== Root exudate metabolites of monocropped Pseudostellaria heterophylla in hydroponic culture ==

Pseudostellaria heterophylla is a shade-loving Chinese medicinal herb whose tuberous roots are harvested; its yield and quality decline under continuous monocropping. Here, plants were grown alone in hydroponics, and the culture solution, which collects compounds released by the roots, was freeze-dried and profiled by untargeted LC-MS in positive ion mode.

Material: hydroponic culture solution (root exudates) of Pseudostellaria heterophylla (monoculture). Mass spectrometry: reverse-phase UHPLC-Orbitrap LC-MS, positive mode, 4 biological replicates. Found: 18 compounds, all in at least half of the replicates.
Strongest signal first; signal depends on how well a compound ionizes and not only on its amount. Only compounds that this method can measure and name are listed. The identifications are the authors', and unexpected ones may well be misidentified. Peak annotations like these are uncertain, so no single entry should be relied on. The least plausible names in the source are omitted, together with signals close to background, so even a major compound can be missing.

PE 16:0_18:2; Adenosine; LPC 18:3; gamma-Glu-Leu; Leu-Pro; Cytidine; gamma-Glu-Phe; 5'-Methylthioadenosine; Ala-Leu; Tryptophan; Vomifoliol; Pantothenic acid; AMP; Adenine; Indole-3-carboxaldehyde; Glutamic acid; His-Pro; Guanine.

The strongest signals come from a phospholipid and a lysophospholipid, alongside nucleosides such as adenosine and cytidine, gamma-glutamyl and other dipeptides, tryptophan and the plant norisoprenoid vomifoliol. The lipids are more likely to come from sloughed or damaged root cells than from active secretion. Signal intensity reflects how well each compound ionizes as well as how much of it is present, so the ranking across different compound classes is only a rough guide.